TG 58:11

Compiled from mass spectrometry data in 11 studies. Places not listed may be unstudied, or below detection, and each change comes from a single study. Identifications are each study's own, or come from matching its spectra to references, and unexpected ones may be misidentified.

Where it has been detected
* blood plasma (Homo sapiens) [3 studies]
* young adult (Caenorhabditis elegans) [1 study]
* cultured cells (Emiliania huxleyi) [1 study]
* blood plasma (Gadus morhua) [1 study]
* breast milk (Homo sapiens) [1 study]
* OVCAR-8 cells (Homo sapiens) [1 study]
* blood plasma (Mus musculus) [1 study]
* ovary (Mytilus edulis) [1 study]
* testis (Mytilus edulis) [1 study]
* ocean water column (microbial community) [1 study]

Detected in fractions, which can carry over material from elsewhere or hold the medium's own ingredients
* liver, microsomes (Gadus morhua) [1 study]

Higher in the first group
* MBOAT7 sgRNA vs non-targeting sgRNA, both in non-targeting control background [human OVCAR-8 ovarian carcinoma cells]: 2.1x (n=3)

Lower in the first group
* ob/ob vs wild type, both on high-fat diet [blood plasma of male C57BL/6J background mice]: 3.7x (n=9)

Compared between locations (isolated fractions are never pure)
* ovary vs testis [Mytilus edulis]: 1.8x higher (n=43)